Title: 3-Hydroxyisobutyric acid

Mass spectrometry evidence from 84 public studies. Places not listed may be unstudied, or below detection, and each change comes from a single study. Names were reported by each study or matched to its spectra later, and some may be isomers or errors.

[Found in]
blood plasma (Homo sapiens)  14 studies
blood serum (Mus musculus)  7 studies
blood serum (Homo sapiens)  6 studies
urine (Homo sapiens)  5 studies
blood plasma (Mus musculus)  4 studies
liver (Mus musculus)  3 studies
HEK293 cells (Homo sapiens)  2 studies
feces (Homo sapiens)  2 studies
breast milk (Homo sapiens)  2 studies
gastrocnemius muscle (Mus musculus)  2 studies
quadriceps muscle (Mus musculus)  2 studies
brain (Mus musculus)  2 studies
blood serum (Rattus norvegicus)  2 studies
blood serum (Sus scrofa)  2 studies
hindgut (Apis mellifera)  1 study
milk (Bos taurus)  1 study
whole body (Drosophila melanogaster)  1 study
head (Drosophila melanogaster)  1 study
feces (Felis catus)  1 study
cecal contents (Gallus gallus)  1 study
carotid atherosclerotic plaque (Homo sapiens)  1 study
dried blood spot (Homo sapiens)  1 study
saliva (Homo sapiens)  1 study
vitreous humor (Homo sapiens)  1 study
bronchial epithelial lining fluid (Homo sapiens)  1 study
sputum (Homo sapiens)  1 study
Ramos cells (Homo sapiens)  1 study
PC-3M cells (Homo sapiens)  1 study
skin (Homo sapiens)  1 study
patient-derived xenograft tumor (Homo sapiens with Mus musculus)  1 study
breast tumor (Homo sapiens)  1 study
blood plasma (Homo sapiens with Trypanosoma brucei)  1 study
MCF-7 cells (Homo sapiens)  1 study
MDA-MB-231 cells (Homo sapiens)  1 study
glioblastoma xenograft (Homo sapiens with Mus musculus)  1 study
pancreas (Homo sapiens)  1 study
Panc 10.05 cells (Homo sapiens)  1 study
ISE6 cells (Ixodes scapularis)  1 study
ISE6 cells (Ixodes scapularis with Anaplasma phagocytophilum)  1 study
ISE6 cells (Ixodes scapularis with Borrelia burgdorferi)  1 study
ISE6 cells (Ixodes scapularis with Rickettsia buchneri)  1 study
mycelium (Kitasatospora aureofaciens)  1 study
anterior insular cortex (Macaca fascicularis)  1 study
parietal cortex (Macaca fascicularis)  1 study
primary visual cortex (Macaca fascicularis)  1 study
intestinal contents (Micropterus salmoides)  1 study
feces (Mus musculus)  1 study
lung (Mus musculus)  1 study
brown adipocytes (Mus musculus)  1 study
epididymal white adipose tissue (Mus musculus)  1 study
skeletal muscle (Mus musculus)  1 study
visceral white adipose tissue (Mus musculus)  1 study
prostate (Mus musculus)  1 study
placenta (Mus musculus)  1 study
fetal serum (Mus musculus)  1 study
cerebral cortex (Mus musculus)  1 study
colon contents (Mus musculus)  1 study
striatum (Mus musculus)  1 study
heart (Mus musculus)  1 study
blood plasma (Ovis aries)  1 study
blood plasma (Rattus norvegicus)  1 study
blood plasma (Sus scrofa)  1 study
heart (Sus scrofa)  1 study
leaf (Vitis vinifera)  1 study
hindgut (microbial community with Apis mellifera)  1 study

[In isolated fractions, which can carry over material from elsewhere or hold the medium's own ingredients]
Ect1/E6E7 cells, culture medium (Homo sapiens)  1 study
Ect1/E6E7 cells, culture medium (Homo sapiens with Gardnerella vaginalis)  1 study
Ect1/E6E7 cells, culture medium (Homo sapiens with Lactobacillus crispatus)  1 study
End1/E6E7 cells, culture medium (Homo sapiens)  1 study
End1/E6E7 cells, culture medium (Homo sapiens with Gardnerella vaginalis)  1 study
End1/E6E7 cells, culture medium (Homo sapiens with Lactobacillus crispatus)  1 study
VK2/E6E7 cells, culture medium (Homo sapiens)  1 study
VK2/E6E7 cells, culture medium (Homo sapiens with Gardnerella vaginalis)  1 study
VK2/E6E7 cells, culture medium (Homo sapiens with Lactobacillus crispatus)  1 study
adipocytes differentiated from stromal vascular cells, culture medium (Mus musculus)  1 study

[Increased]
forskolin (1 µM, days 5–6 of differentiation) vs untreated, in serum-free medium conditioned for 24 h on white adipocytes differentiated in culture from adipose stromal vascular cells of C57BL/6J mice: 1.6x (n=3)
calorie restriction (fasted overnight) vs ad libitum feeding (not fasted), in blood serum of 87-week-old female C57BL/6J mice: 3x (n=8)
calorie restriction in two meals (fasted overnight) vs ad libitum feeding (not fasted), in blood serum of 87-week-old female C57BL/6J mice: 2.5x (n=8)
4 h time-restricted feeding (fasted overnight) vs ad libitum feeding (not fasted), in blood serum of 87-week-old female C57BL/6J mice: 1.8x (n=7)
8 h time-restricted feeding (fasted overnight) vs ad libitum feeding (not fasted), in blood serum of 87-week-old female C57BL/6J mice: 1.9x (n=7)
Pkm2 knockout (4-hydroxytamoxifen-induced Cre-ER) vs wild type, in immortalized mouse embryonic fibroblasts (Pkm2 floxed, Cre-ER): 1.7x (n=4)
postnatal day 3 vs embryonic day 18, in lenses of wild-type C57BL/6J mice: 2x (n=4)

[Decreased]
live G. vaginalis (24 h) vs untreated, in culture supernatant of human End1/E6E7 endocervical epithelial cells: 1.6x (n=3)
high-fat high-sucrose diet vs low-fat low-sucrose diet, in liver of C57BL/6 mice: 2.1x (n=8)
oligomycin (1 µM overnight) vs untreated, wild type, in human Ramos Burkitt lymphoma cells: 2.9x (n=4)
high-fat diet vs standard diet, NQO1 transgenic, in visceral white adipose tissue of adult male C57BL/6J mice: 1.9x (n=5)